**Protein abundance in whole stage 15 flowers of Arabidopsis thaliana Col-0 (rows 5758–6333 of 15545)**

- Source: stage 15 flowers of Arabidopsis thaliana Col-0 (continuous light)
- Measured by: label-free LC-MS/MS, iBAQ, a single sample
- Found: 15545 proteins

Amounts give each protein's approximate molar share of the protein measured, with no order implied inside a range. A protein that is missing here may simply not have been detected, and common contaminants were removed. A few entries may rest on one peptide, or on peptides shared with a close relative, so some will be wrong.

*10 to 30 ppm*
- 3BETAHSD/D1 (3beta-hydroxysteroid-dehydrogenase/decarboxylase isoform 1)
- AAP5 (Amino acid permease 5)
- ABC1K3 (Protein ACTIVITY OF BC1 COMPLEX KINASE 3, chloroplastic)
- ABCC2 (ABC transporter C family member 2)
- ABCC5 (ABC transporter C family member 5)
- ABCG18 (ABC transporter G family member 18)
- ACD22.3 (Alpha-crystallin domain-containing protein 22.3)
- ADF10 (Actin-depolymerizing factor 10)
- ADF6 (Actin-depolymerizing factor 6)
- AGD3 (ADP-ribosylation factor GTPase-activating protein AGD3)
- AHL12 (AT-hook motif nuclear-localized protein 12)
- AHL5 (AT-hook motif nuclear-localized protein 5)
- AHP3 (Histidine-containing phosphotransfer protein 3)
- AIPP3 (ASI1-immunoprecipitated protein 3)
- AL6 (PHD finger protein ALFIN-LIKE 6)
- AMSH3 (AMSH-like ubiquitin thioesterase 3)
- AMT2 (Ammonium transporter 2)
- APSR1 (Protein ALTERED PHOSPHATE STARVATION RESPONSE 1)
- APUM5 (Pumilio homolog 5)
- ARC5 (Dynamin-like protein ARC5)
- ARF6 (Auxin response factor 6)
- ARID5 (AT-rich interactive domain-containing protein 5)
- ARL2 (ADP-ribosylation factor-like protein 2)
- ARP3 (Actin-related protein 3)
- ARP5 (Actin-related protein 5)
- ARS1 (Protein ABA AND ROS SENSITIVE 1)
- ASIL1 (Trihelix transcription factor ASIL1)
- ASIL2 (Trihelix transcription factor ASIL2)
- ASK4 (SKP1-like protein 4)
- At1g03030 ((thale cress) hypothetical protein)
- At1g04350 (1-aminocyclopropane-1-carboxylate oxidase homolog 6)
- At1g06070 (BZIP domain-containing protein)
- At1g06200 (Peptidase S24/S26A/S26B/S26C family protein)
- At1g06440 ((thale cress) hypothetical protein)
- At1g06500 (AT1G06500 protein)
- At1g06720 (P-loop containing nucleoside triphosphate hydrolases superfamily protein)
- At1g06840 (Probable LRR receptor-like serine/threonine-protein kinase At1g06840)
- At1g07970 (Cytochrome B561, amino-terminal protein)
- At1g08220 (AT1G08220-like protein)
- At1g09794 (Cx9C motif-containing protein 4)
- At1g12650 (rRNA biogenesis protein RRP36)
- At1g14620 (Large ribosomal subunit protein mL46)
- At1g14910 (Putative clathrin assembly protein At1g14910)
- AT1G15420
- At1g15730 (At1g15730/F7H2_7)
- At1g16700 (NADH dehydrogenase [ubiquinone] iron-sulfur protein 8-B, mitochondrial)
- At1g17130 (Splicing factor YJU2)
- At1g18060 (Uncharacterized protein)
- At1g18610 (Galactose oxidase/kelch repeat superfamily protein)
- At1g19240 (T29M8.11)
- At1g19430 (Probable methyltransferase PMT28)
- At1g19940 (Endoglucanase 2)
- At1g20540 (Transducin/WD40 repeat-like superfamily protein)
- At1g20770 (Vacuolar ATPase assembly protein VMA22)
- At1g21370 ((thale cress) hypothetical protein)
- At1g23180 (ARM repeat superfamily protein)
- At1g24570 (Transmembrane protein, putative (DUF707))
- At1g25510 (Eukaryotic aspartyl protease family protein)
- At1g27900 (Probable pre-mRNA-splicing factor ATP-dependent RNA helicase DEAH4)
- At1g28540 ((thale cress) hypothetical protein)
- At1g29030 (Apoptosis inhibitory protein 5 (API5))
- At1g30440 (BTB/POZ domain-containing protein At1g30440)
- At1g30540 (N-acetyl-D-glucosamine kinase)
- At1g31310 (At1g31310)
- At1g31450 (Aspartyl protease family protein)
- At1g33470 (RNA-binding (RRM/RBD/RNP motifs) family protein)
- At1g35220 (FAM91 carboxy-terminus protein)
- At1g43860 (At1g43860)
- At1g44960 (SNARE associated Golgi protein family)
- At1g47380 (Probable protein phosphatase 2C 12)
- At1g47640 (BOS complex subunit TMEM147)
- At1g47840 (Hexokinase-like 1 protein)
- At1g47970 (At1g47970)
- AT1G48550
- At1g48950 (Uncharacterized protein)
- AT1G50120
- At1g50570 (At1g50570)
- AT1G50950
- At1g52320 (Kinesin-like protein)
- At1g52540 (non-specific serine/threonine protein kinase)
- At1g53345 (DHHA1 domain protein)
- At1g53710 (Calcineurin-like metallo-phosphoesterase superfamily protein)
- At1g53880 (Translation initiation factor eIF2B subunit alpha)
- At1g56423 (Uncharacterized protein)
- At1g62600 (Flavin-containing monooxygenase FMO GS-OX-like 4)
- At1g63610 (Uncharacterized protein)
- At1g63810 (Nucleolar protein)
- At1g64850 (At1g64850/F13O11_15)
- At1g65030 (At1g65030)
- AT1G65540
- At1g66080 (Uncharacterized protein)
- At1g66900 ((thale cress) hypothetical protein)
- At1g67320 (Probable DNA primase large subunit)
- At1g67325 (RanBP2-type zinc finger protein At1g67325)
- AT1G67580
- At1g71691 (GDSL esterase/lipase At1g71691)
- At1g72410 (COP1-interacting protein-like protein)
- At1g73110 (Ribulose bisphosphate carboxylase/oxygenase activase, chloroplastic)
- At1g73460 (Uncharacterized protein At1g73460)
- At1g74530 (At1g74530)
- At1g77260 (Probable methyltransferase PMT10)
- AT2G04039
- At2g04900 (Transmembrane protein 256 homolog)
- At2g05250 (Uncharacterized protein At2g05250)
- At2g16900 (Expressed protein)
- At2g18330 (AAA-type ATPase family protein)
- At2g19790 (AP-4 complex subunit sigma)
- At2g20390 (Cytochrome oxidase complex assembly protein)
- At2g23390 (Uncharacterized protein)
- At2g24330 (Uncharacterized protein At2g24330)
- At2g26780 (ARM repeat superfamily protein)
- At2g27290 (At2g27290)
- At2g27315 (Egg cell-secreted-like protein (DUF1278))
- At2g29320 (Tropinone reductase homolog At2g29320)
- At2g31130 (Uncharacterized protein)
- At2g32450 (Uncharacterized TPR repeat-containing protein At2g32450)
- At2g33600 (CRL2)
- At2g36145 (Expressed protein)
- At2g36360 (AT2G36360 protein)
- At2g36480 (Uncharacterized protein At2g36480)
- At2g36930 (Expressed protein)
- At2g38180 (GDSL esterase/lipase At2g38180)
- At2g39630 (Nucleotide-diphospho-sugar transferases superfamily protein)
- At2g42770 (Expressed protein)
- At2g44710 (RNA-binding (RRM/RBD/RNP motifs) family protein)
- At2g44970 (Uncharacterized protein At2g44970)
- At2g45330 (2'-phosphotransferase)
- At2g46900 (AT2G46900 protein)
- At2g47250 (Probable pre-mRNA-splicing factor ATP-dependent RNA helicase DEAH3)
- At3g02220 (Small acidic-like protein)
- At3g02320 (tRNA (guanine(26)-N(2))-dimethyltransferase 2)
- At3g02710 (ARM repeat superfamily protein)
- At3g03320 (ASCH domain-containing protein)
- At3g03940 (Putative casein kinase)
- At3g04820 (Pseudouridine synthase family protein)
- At3g05190 (Branched-chain-amino-acid aminotransferase-like protein 1)
- At3g08840 (D-alanine-D-alanine ligase family)
- At3g09890 ((thale cress) hypothetical protein)
- At3g10530 (BING4 C-terminal domain-containing protein)
- At3g10840 (Alpha/beta-Hydrolases superfamily protein)
- At3g11560 (Uncharacterized protein At3g11560)
- At3g12080 (Uncharacterized protein At3g12080)
- AT3G12915
- At3g13845 ((thale cress) hypothetical protein)
- At3g13940 (DNA binding / DNA-directed RNA polymerase)
- At3g16230 (AT3G16230 protein)
- At3g16565 (Threonyl and alanyl tRNA synthetase second additional domain-containing protein)
- AT3G17150
- At3g17227 (Plant invertase/pectin methylesterase inhibitor superfamily protein)
- At3g23310 (non-specific serine/threonine protein kinase)
- At3g25700 (Eukaryotic aspartyl protease family protein)
- At3g26990 (At3g26990)
- At3g29170 ((thale cress) hypothetical protein)
- At3g47120 (Zinc finger CCCH domain-containing protein 42)
- At3g47610 ((thale cress) hypothetical protein)
- At3g48980 (Uncharacterized protein At3g48980)
- At3g50790 (Putative LEA protein)
- At3g51890 (Clathrin light chain 3)
- At3g52220 ((thale cress) hypothetical protein)
- At3g52390 (At3g52390)
- At3g52760 (Protein YIP)
- At3g54290 (At3g54290)
- AT3G56610
- At3g62330 (Zinc knuckle (CCHC-type) family protein)
- At3g63260 (non-specific serine/threonine protein kinase)
- At4g00750 (Probable methyltransferase PMT15)
- At4g04180 (P-loop containing nucleoside triphosphate hydrolases superfamily protein)
- At4g05090 (Putative 3'(2'),5'-bisphosphate nucleotidase, mitochondrial)
- At4g10330 ((thale cress) hypothetical protein)
- At4g10603 (Putative defensin-like protein 169)
- At4g10970 (Ribosome maturation factor)
- At4g11410 (NAD(P)-binding Rossmann-fold superfamily protein)
- At4g12230 (Maspardin)
- At4g12300 (Cytochrome P450)
- At4g13180 (Uncharacterized protein)
- At4g15610 (CASP-like protein 1D1)
- At4g15790 (Uncharacterized protein)
- At4g16710 ((thale cress) hypothetical protein)
- At4g17610 (tRNA (guanosine(18)-2'-O)-methyltransferase TARBP1)
- At4g21570 (Organic solute transporter ostalpha protein (DUF300))
- At4g23490 (AT4G23490 protein)
- At4g24270 (RRM domain-containing protein)
- AT4G24370
- At4g26965 (NADH dehydrogenase [ubiquinone] 1 alpha subcomplex subunit 12)
- At4g27720 (Molybdate-anion transporter)
- At4g28100 (Uncharacterized GPI-anchored protein At4g28100)
- At4g31080 (Lunapark zinc ribbon domain-containing protein)
- At4g31130 ((thale cress) hypothetical protein)
- At4g31170 (non-specific serine/threonine protein kinase)
- At4g31210 (DNA topoisomerase)
- At4g32610 (Copper ion binding protein)
- At4g32680 (Transmembrane protein)
- At4g32960 (BRISC and BRCA1-A complex member 1)
- At4g33180 (Alpha/beta-Hydrolases superfamily protein)
- At4g33480 (At4g33480)
- At4g33740 (Myb-like protein X)
- At4g36530 (AT4G36530 protein)
- At4g36680 (Small ribosomal subunit protein mL103 (rPPR7))
- At4g39110 (Probable receptor-like protein kinase At4g39110)
- At4g39860 (DUF4057 domain-containing protein)
- AT5G02710
- AT5G05060
- At5g05100 ((thale cress) hypothetical protein)
- At5g05360 (At5g05360)
- At5g06480 (At5g06480)
- At5g08420 (KRR1 small subunit processome component)
- At5g08650 (Translation factor GUF1 homolog, chloroplastic)
- AT5G09840
- AT5G10200
- At5g10810 (Enhancer of rudimentary homolog)
- At5g10830 ((thale cress) hypothetical protein)
- At5g11730 (At5g11730)
- At5g11960 (Probable magnesium transporter NIPA9)
- At5g14120 ((thale cress) hypothetical protein)
- At5g15750 (U3 small nucleolar ribonucleoprotein protein IMP3)
- At5g16060 (COX assembly mitochondrial protein)
- At5g16120 (Serine aminopeptidase S33 domain-containing protein)
- At5g17060 (ADP-ribosylation factor)
- At5g17165 (Late embryogenesis abundant protein At5g17165)
- At5g17670 (GPI inositol-deacylase)
- At5g20600 (AT5g20600/F7C8_190)
- At5g22080 (Chaperone DnaJ-domain superfamily protein)
- At5g22120 (Uncharacterized protein At5g22120)
- At5g23390 (AT5g23390/T32G24_2)
- At5g24760 (Alcohol dehydrogenase-like 6)
- At5g27410 (Branched-chain-amino-acid aminotransferase-like protein 2)
- At5g27490 (Protein YIP)
- At5g28830 (Calcium-binding EF hand family protein)
- At5g30495 (Fcf2 pre-rRNA processing protein)
- At5g35680 (Eukaryotic translation initiation factor 4C)
- At5g35970 (AT5G35970 protein)
- AT5G36340
- At5g38990 (Probable receptor-like protein kinase At5g38990)
- AT5G39600
- AT5G39870
- At5g40020 (Thaumatin-like protein)
- At5g41330 (BTB/POZ domain-containing protein At5g41330)
- At5g41870 (At5g41870)
- At5g42567 (Inhibitor/lipid-transfer protein/seed storage 2S albumin superfamily protein (DUF784))
- At5g46420 (Uncharacterized protein At5g46420)
- AT5G46940
- AT5G47420
- At5g48840 (Pantoate--beta-alanine ligase)
- At5g49210 (AT5g49210/K21P3_8)
- At5g49215 (Pectin lyase-like superfamily protein)
- At5g49350 (At5g49350)
- At5g49530 (SIN-like family protein)
- At5g50040 (Pectinesterase inhibitor domain-containing protein)
- At5g50100 (Uncharacterized protein At5g50100, chloroplastic)
- At5g50380 (Exocyst subunit Exo70 family protein)
- At5g51140 (RNA pseudouridine synthase 7)
- At5g51840 (RAB6-interacting golgin)
- At5g52190 (At5g52190)
- At5g52965 (Prolamin-like domain-containing protein)
- At5g53330 ((thale cress) hypothetical protein)
- At5g53770 (polynucleotide adenylyltransferase)
- At5g53800 (Uncharacterized protein)
- At5g53860 (Uncharacterized protein At5g53860)
- At5g55050 (GDSL esterase/lipase At5g55050)
- At5g55450 ((thale cress) hypothetical protein)
- At5g55610 (Isopentenyl-diphosphate delta-isomerase)
- At5g56420 (F-box/FBD/LRR-repeat protein At5g56420)
- At5g57170 (L-dopachrome isomerase)
- At5g57370 (U4/U6.U5 small nuclear ribonucleoprotein 27kDa protein domain-containing protein)
- At5g58410 (E3 ubiquitin-protein ligase listerin)
- At5g63280 ((thale cress) hypothetical protein)
- At5g63410 (Protein kinase domain-containing protein)
- At5g64500 (Probable sphingolipid transporter spinster homolog 2)
- At5g64680 (Mediator-associated protein 2)
- At5g66150 (Probable alpha-mannosidase At5g66150)
- At5g66290 (BLOC-1-related complex subunit 5)
- At5g66470 (GTPase ERA-like, chloroplastic)
- At5g67290 (Uncharacterized protein At5g67290)
- At5g67610 (Transmembrane protein (DUF2215))
- ATG16 (Autophagy-related protein 16)
- ATG6 (Beclin-1-like protein)
- ATMAP4K
- ATXR2 (Histone-lysine N-methyltransferase ATXR2)
- AXY4 (Xyloglucan O-acetyltransferase 1)
- BAM8 (Beta-amylase 8)
- BBD1 (Bifunctional nuclease 1)
- BET12 (Bet1-like SNARE 1-2)
- BGAL2 (Beta-galactosidase 2)
- BGAL7 (Beta-galactosidase 7)
- BOR3 (Probable boron transporter 3)
- BRCC36A
- BRIZ2 (BRAP2 RING ZnF UBP domain-containing protein 2)
- BRR2C (DExH-box ATP-dependent RNA helicase DExH14)
- BZIP18 (bZIP transcription factor 18)
- BZIP68 (bZIP transcription factor 68)
- CAF1-7 (Probable CCR4-associated factor 1 homolog 7)
- CAMTA3 (Calmodulin-binding transcription activator 3)
- CBL3 (Calcineurin B-like protein 3)
- CBSDUFCH1 (Putative DUF21 domain-containing protein At3g13070, chloroplastic)
- CESA6 (Cellulose synthase A catalytic subunit 6 [UDP-forming])
- CHER1 (Choline transporter protein 1)
- CHR12 (Probable ATP-dependent DNA helicase CHR12)
- CIP7 (COP1-interacting protein 7)
- CIPK9 (CBL-interacting serine/threonine-protein kinase 9)
- CLC-A (Chloride channel protein CLC-a)
- CLPX1 (CLP protease regulatory subunit CLPX1, mitochondrial)
- CML12 (Calmodulin-like protein 12)
- CML24 (Calcium-binding protein CML24)
- COAD (Phosphopantetheine adenylyltransferase)
- COAE (Dephospho-CoA kinase)
- COG2 (Conserved oligomeric Golgi complex subunit 2)
- COX17-2 (Cytochrome c oxidase copper chaperone 2)
- CPK13 (Calcium-dependent protein kinase 13)
- CPK29 (Calcium-dependent protein kinase 29)
- CPK34 (Calcium-dependent protein kinase 34)
- CPL1 (RNA polymerase II C-terminal domain phosphatase-like 1)
- CPL2 (RNA polymerase II C-terminal domain phosphatase-like 2)
- CPN60A2 (Chaperonin 60 subunit alpha 2, chloroplastic)
- CRRSP29 (Cysteine-rich repeat secretory protein 29)
- CRRSP38 (Cysteine-rich repeat secretory protein 38)
- CRYD (Cryptochrome DASH, chloroplastic/mitochondrial)
- CS26 (S-sulfo-L-cysteine synthase (O-acetyl-L-serine-dependent), chloroplastic)
- CSLA2 (Glucomannan 4-beta-mannosyltransferase 2)
- CTF2B
- CTPA2 (Carboxyl-terminal-processing peptidase 2, chloroplastic)
- CuAOgamma2 (Amine oxidase [copper-containing] gamma 2)
- CXE9 (Probable carboxylesterase 9)
- CXIP4 (CAX-interacting protein 4)
- CYCL1-1 (Cyclin-L1-1)
- CYCT1-5 (Cyclin-T1-5)
- CYP71B31 (Cytochrome P450 71B31)
- CYP77A4 (Cytochrome P450 77A4)
- CYP81F1 (Cytochrome P450 81F1)
- CYP82G1 (Dimethylnonatriene synthase)
- DAPB3 (Dihydrodipicolinate reductase-like protein CRR1, chloroplastic)
- DCP2 (mRNA-decapping enzyme subunit 2)
- DD11 (Protein DOWN-REGULATED IN DIF1 11)
- DELTA-ADR (AP-3 complex subunit delta)
- DHS (Deoxyhypusine synthase)
- DJ1F (DJ-1 protein homolog F)
- DMR6 (Protein DOWNY MILDEW RESISTANCE 6)
- DPL1 (Sphingosine-1-phosphate lyase)
- DRMH2 (Dormancy-associated protein homolog 2)
- EC1.4 (Egg cell-secreted protein 1.4)
- EDR2 (Protein ENHANCED DISEASE RESISTANCE 2)
- ELF5A-1 (Eukaryotic translation initiation factor 5A-1)
- ELI5 (Phenylacetaldehyde synthase)
- ELP4 (Elongator complex protein 4)
- EMB260
- EOL1 (Protein ENHANCER OF LHP1 1)
- EP3 (Endochitinase EP3)
- ERDJ3A (DnaJ protein ERDJ3A)
- ESD4 (Ubiquitin-like-specific protease ESD4)
- ETG1 (Mini-chromosome maintenance complex-binding protein)
- FAR3 (Fatty acyl-CoA reductase 3)
- FIE (Polycomb group protein FERTILIZATION-INDEPENDENT ENDOSPERM)
- FLA16 (Fasciclin-like arabinogalactan protein 16)
- FPA (Flowering time control protein FPA)
- FPF1 (Flowering-promoting factor 1)
- FPGS2 (Folylpolyglutamate synthase)
- FPP4 (Filament-like plant protein 4)
- FTRA1 (Ferredoxin-thioredoxin reductase subunit A1, chloroplastic)
- FTSH9 (ATP-dependent zinc metalloprotease FTSH 9, chloroplastic)
- FTSHI2 (Probable inactive ATP-dependent zinc metalloprotease FTSHI 2, chloroplastic)
- FUT12 (Putative fucosyltransferase-like protein)
- GAE3 (UDP-glucuronate 4-epimerase 3)
- GCP3 (Gamma-tubulin complex component 3)
- GFAT1 (Glutamine--fructose-6-phosphate aminotransferase [isomerizing] 1)
- GGH1 (Gamma-glutamyl hydrolase 1)
- GH3.10 (Indole-3-acetic acid-amido synthetase GH3.10)
- GH3.9 (Putative indole-3-acetic acid-amido synthetase GH3.9)
- GIP1L (GBF-interacting protein 1-like)
- GPAT8 (Probable glycerol-3-phosphate acyltransferase 8)
- GPL1 (GLABROUS1 enhancer-binding protein-like 1)
- GRIK2 (Serine/threonine-protein kinase GRIK2)
- GRIP (Protein GRIP)
- GSTU18 (Glutathione S-transferase U18)
- HAG1 (Histone acetyltransferase GCN5)
- HAL3A (Phosphopantothenoylcysteine decarboxylase)
- HINT4 (Bifunctional adenosine 5'-phosphosulfate phosphorylase/adenylylsulfatase HINT4)
- HIPP27 (Heavy metal-associated isoprenylated plant protein 27)
- HLL (Large ribosomal subunit protein uL14my)
- HMGCL (Hydroxymethylglutaryl-CoA lyase, mitochondrial)
- HPAT3 (Hydroxyproline O-arabinosyltransferase 3)
- HSL1 (Receptor-like protein kinase HSL1)
- ICP55 (Intermediate cleaving peptidase 55, mitochondrial)
- INH3 (Protein phosphatase 1 regulatory subunit INH3)
- IREH1 (Probable serine/threonine protein kinase IREH1)
- ISA1 (Isoamylase 1, chloroplastic)
- ISA2 (Isoamylase 2, chloroplastic)
- JAR1 (Jasmonoyl--L-amino acid synthetase JAR1)
- JGB (Protein JINGUBANG)
- KIN14M (Kinesin-like protein KIN-14M)
- KIWI (RNA polymerase II transcriptional coactivator KIWI)
- KTI12 (Protein KTI12 homolog)
- KU80 (ATP-dependent DNA helicase 2 subunit KU80)
- LAC11 (Laccase-11)
- LARP6C (La-related protein 6C)
- LCAT3 (Phospholipase A(1) LCAT3)
- LCR10 (Defensin-like protein 144)
- LCV2 (Protein LIKE COV 2)
- LLG2 (GPI-anchored protein LLG2)
- LON2 (Lon protease homolog 2, peroxisomal)
- LPEAT1 (Lysophospholipid acyltransferase LPEAT1)
- LSG1-2 (GTPase LSG1-2)
- LSM5 (Sm-like protein LSM5)
- LTPG11 (Non-specific lipid transfer protein GPI-anchored 11)
- LUP1 (Lupeol synthase 1)
- MAN6 (Mannan endo-1,4-beta-mannosidase 6)
- MAP1D (Methionine aminopeptidase 1D, chloroplastic/mitochondrial)
- MBD4 (Methyl-CpG-binding domain-containing protein 4)
- MBD6 (Methyl-CpG-binding domain-containing protein 6)
- MED18 (Mediator of RNA polymerase II transcription subunit 18)
- MED4 (Mediator of RNA polymerase II transcription subunit 4)
- MED8 (Mediator of RNA polymerase II transcription subunit 8)
- MES14 (Putative methylesterase 14, chloroplastic)
- MES17 (Methylesterase 17)
- MES18 (Methylesterase 18)
- MFDR (NADPH:adrenodoxin oxidoreductase, mitochondrial)
- MFDX1 (Adrenodoxin-like protein 1, mitochondrial)
- MGD1 (Monogalactosyldiacylglycerol synthase 1, chloroplastic)
- Mge1 (GrpE protein homolog 1, mitochondrial)
- MGP4 (UDP-D-xylose:L-fucose alpha-1,3-D-xylosyltransferase MGP4)
- MINE1 (Cell division topological specificity factor homolog, chloroplastic)
- MIOX1 (Inositol oxygenase 1)
- MIP2 (MAG2-interacting protein 2)
- MKK4 (Mitogen-activated protein kinase kinase 4)
- MOB1A (MOB kinase activator-like 1A)
- MOS14 (Transportin MOS14)
- NADK2 (NAD kinase 2, chloroplastic)
- NAR1 (Protein NAR1)
- NDA2 (Internal alternative NAD(P)H-ubiquinone oxidoreductase A2, mitochondrial)
- NEDD1 (Protein NEDD1)
- NIP1-2 (Aquaporin NIP1-2)
- NOL (Chlorophyll(ide) b reductase NOL, chloroplastic)
- NPC1 (Non-specific phospholipase C1)
- NPY5 (Phototropic-responsive NPH3 family protein NPY5)
- NRAMP3 (Metal transporter Nramp3)
- NRPB4 (DNA-directed RNA polymerase II subunit 4)
- NRPB6A (DNA-directed RNA polymerases II, IV and V subunit 6A)
- NUDT20 (Nudix hydrolase 20, chloroplastic)
- NUG2 (Nuclear/nucleolar GTPase 2)
- NUP1 (Nuclear pore complex protein NUP1)
- NUP107 (Nuclear pore complex protein NUP107)
- NUP133 (Nuclear pore complex protein NUP133)
- NUP214 (Nuclear pore complex protein NUP214)
- NUP88 (Nuclear pore complex protein NUP88)
- NUP96 (Nuclear pore complex protein NUP96)
- OFUT30 (O-fucosyltransferase 30)
- OFUT31 (O-fucosyltransferase 31)
- OSB4 (Protein OSB4, chloroplastic)
- OTU4 (OVARIAN TUMOR DOMAIN-containing deubiquitinating enzyme 4)
- OXA1 (Mitochondrial inner membrane protein OXA1)
- PANK1 (Pantothenate kinase 1)
- PAO2 (Polyamine oxidase 2)
- PAP22 (Purple acid phosphatase 22)
- PAT08 (Protein S-acyltransferase 8)
- PDF2 (Homeobox-leucine zipper protein PROTODERMAL FACTOR 2)
- PEL1 (Protein PELOTA 1)
- PER72 (Peroxidase 72)
- PERK4 (Proline-rich receptor-like protein kinase PERK4)
- PGL2 (Probable 6-phosphogluconolactonase 2)
- PIR (Protein PIR)
- PLDBETA1 (Phospholipase D beta 1)
- PLGG1 (Plastidal glycolate/glycerate translocator 1, chloroplastic)
- PME23 (Probable pectinesterase/pectinesterase inhibitor 23)
- PME25 (Probable pectinesterase/pectinesterase inhibitor 25)
- PMI1 (Protein PLASTID MOVEMENT IMPAIRED 1)
- PNC1 (Peroxisomal adenine nucleotide carrier 1)
- PNC2 (Peroxisomal adenine nucleotide carrier 2)
- PNG1 (Peptide-N(4)-(N-acetyl-beta-glucosaminyl)asparagine amidase)
- PNSB5 (Photosynthetic NDH subunit of subcomplex B 5, chloroplastic)
- POSF21 (Probable transcription factor PosF21)
- PRA1B3 (PRA1 family protein B3)
- PRMT3 (Probable protein arginine N-methyltransferase 3)
- PURU1 (Formyltetrahydrofolate deformylase 1, mitochondrial)
- PUX13 (Plant UBX domain-containing protein 13)
- PWP2 (Periodic tryptophan protein 2)
- RABA2D (Ras-related protein RABA2d)
- RABF2A (Ras-related protein RABF2a)
- RAF20 (RAF-like serine/threonine-protein kinase 20)
- RALFL19 (Protein RALF-like 19)
- RBOHD (Respiratory burst oxidase homolog protein D)
- REIL2 (Cytoplasmic 60S subunit biogenesis factor REI1 homolog 2)
- RGLG4 (E3 ubiquitin-protein ligase RGLG4)
- RGTB1 (Geranylgeranyl transferase type-2 subunit beta 1)
- RH22 (DEAD-box ATP-dependent RNA helicase 22)
- RH26 (DEAD-box ATP-dependent RNA helicase 26)
- RH29 (Putative DEAD-box ATP-dependent RNA helicase 29)
- RH30 (DEAD-box ATP-dependent RNA helicase 30)
- RH39 (DEAD-box ATP-dependent RNA helicase 39)
- RID2 (18S rRNA (guanine-N(7))-methyltransferase RID2)
- RLF (Cytochrome b5 domain-containing protein RLF)
- RLP4 (Receptor-like protein 4)
- RPI2 (Probable ribose-5-phosphate isomerase 2)
- RPL35AD (Large ribosomal subunit protein eL33x)
- RPN2B (26S proteasome non-ATPase regulatory subunit 1 homolog B)
- RPP8 (Disease resistance protein RPP8)
- RPS12 (Small ribosomal subunit protein uS12m)
- RPS16B (Small ribosomal subunit protein uS9y)
- RPS8B (Small ribosomal subunit protein eS8y)
- RPT6B (26S proteasome regulatory subunit 8 homolog B)
- SAC8 (Phosphoinositide phosphatase SAC8)
- SAG21 (Protein SENESCENCE-ASSOCIATED GENE 21, mitochondrial)
- SBT5.6 (Subtilisin-like protease SBT5.6)
- SCC3 (Sister-chromatid cohesion protein 3)
- SCI1 (Style cell-cycle inhibitor 1)
- SCPL40 (Serine carboxypeptidase-like 40)
- SCRL18 (Putative defensin-like protein 240)
- SCRL23 (Defensin-like protein 232)
- SCYL2B (SCY1-like protein 2 B)
- SDN3 (Small RNA degrading nuclease 3)
- SKIP16 (F-box protein SKIP16)
- SKL2 (Probable inactive shikimate kinase like 2, chloroplastic)
- SKS2 (Monocopper oxidase-like protein SKS2)
- SLD1 (Delta(8)-fatty-acid desaturase 1)
- SNAT2 (GCN5-related N-acetyltransferase 1, chloroplastic)
- SNL6 (Paired amphipathic helix protein Sin3-like 6)
- SNX2B (Sorting nexin 2B)
- SPH23 (S-protein homolog 23)
- SPPL1 (Signal peptide peptidase-like 1)
- SPS3 (Probable sucrose-phosphate synthase 3)
- SQD2 (Sulfoquinovosyl transferase SQD2)
- SRM1 (Transcription factor SRM1)
- SS3 (Starch synthase 3, chloroplastic/amyloplastic)
- SSL8 (Protein STRICTOSIDINE SYNTHASE-LIKE 8)
- STN8 (Serine/threonine-protein kinase STN8, chloroplastic)
- STY13 (Serine/threonine-protein kinase STY13)
- SUVH3 (Histone-lysine N-methyltransferase, H3 lysine-9 specific SUVH3)
- SUVR2 (Probable inactive histone-lysine N-methyltransferase SUVR2)
- SVP (MADS-box protein SVP)
- SWI3A (SWI/SNF complex subunit SWI3A)
- SWI3B (SWI/SNF complex subunit SWI3B)
- SYP43 (Syntaxin-43)
- SYT2 (Synaptotagmin-2)
- TAA1 (L-tryptophan--pyruvate aminotransferase 1)
- TAF4B (Transcription initiation factor TFIID subunit 4b)
- TCP8 (Transcription factor TCP8)
- TDT (Tonoplast dicarboxylate transporter)
- TFCC (Tubulin-folding cofactor C)
- TFCD (Tubulin-folding cofactor D)
- TGD4 (Protein TRIGALACTOSYLDIACYLGLYCEROL 4, chloroplastic)
- TGH (G patch domain-containing protein TGH)
- THO2 (THO complex subunit 2)
- THO3 (THO complex subunit 3)
- TIC20-II (Protein TIC 20-II, chloroplastic)
- TIM22-3 (Mitochondrial import inner membrane translocase subunit TIM22-3)
- TKPR2 (Tetraketide alpha-pyrone reductase 2)
- TMN10 (Transmembrane 9 superfamily member 10)
- TOC120 (Translocase of chloroplast 120, chloroplastic)
- TOM20-4 (Mitochondrial import receptor subunit TOM20-4)
- TON1B (Protein TONNEAU 1b)
- TON2 (Probable serine/threonine-protein phosphatase 2A regulatory subunit B'' subunit TON2)
- TOR (Serine/threonine-protein kinase TOR)
- TOZ (Protein TORMOZ EMBRYO DEFECTIVE)
- TPS21 (Alpha-humulene/(-)-(E)-beta-caryophyllene synthase)
- TRB1 (Telomere repeat-binding factor 1)
- TTM3 (Triphosphate tunnel metalloenzyme 3)
- TUN (UDP-glycosyltransferase TURAN)
- UBP8 (Ubiquitin carboxyl-terminal hydrolase 8)
- UGT71B7 (UDP-glycosyltransferase 71B7)
- UGT71C5 (UDP-glycosyltransferase 71C5)
- UGT85A1 (UDP-glycosyltransferase 85A1)
- UGT87A2 (UDP-glycosyltransferase 87A2)
- UKL3 (Uridine kinase-like protein 3)
- UKL4 (Uridine kinase-like protein 4)
- URE (Urease)
- VAMP724 (Vesicle-associated membrane protein 724)
- VPS34 (Phosphatidylinositol 3-kinase VPS34)
- VPS35C (Vacuolar protein sorting-associated protein 35C)
- VSR3 (Vacuolar-sorting receptor 3)
- VTI12 (Vesicle transport v-SNARE 12)
- WEB1 (Protein WEAK CHLOROPLAST MOVEMENT UNDER BLUE LIGHT 1)
- WIT1 (WPP domain-interacting tail-anchored protein 1)
- XEG113 (Arabinosyltransferase XEG113)
- XI-2 (Myosin-6)
- XK1 (D-ribulose kinase)
- XTH3 (Xyloglucan endotransglucosylase/hydrolase protein 3)
- XYL2 (Putative alpha-xylosidase 2)
- ZDP (Polynucleotide 3'-phosphatase ZDP)
- ZOP1 (Zinc finger protein ZOP1)